== PG 16:0_20:4 ==

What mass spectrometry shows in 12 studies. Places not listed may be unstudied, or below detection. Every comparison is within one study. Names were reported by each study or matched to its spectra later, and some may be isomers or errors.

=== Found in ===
* heart (Mus musculus): 1 study
* heart left ventricle (Mus musculus): 1 study
* skin wound (Mus musculus): 1 study
* skin (Mus musculus): 1 study
* colon (Mus musculus): 1 study
* kidney (Mus musculus): 1 study
* cerebral cortex (Mus musculus): 1 study
* retina (Mus musculus): 1 study
* liver (Mus musculus): 1 study
* alveolar macrophages (Mus musculus): 1 study
* blubber (Tursiops truncatus): 1 study

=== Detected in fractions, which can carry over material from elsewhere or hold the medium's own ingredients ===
* brain, synaptic junctions (Mus musculus): 1 study

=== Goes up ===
* pre-IBD (high-fat diet plus antibiotics) vs healthy control [colon tissue of mice]: 2.7-fold (n=6)

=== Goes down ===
* ischemia-reperfusion injury (45 days) vs uninjured, aged mice [kidneys of male C57BL/6J mice]: 1.7-fold (n=3)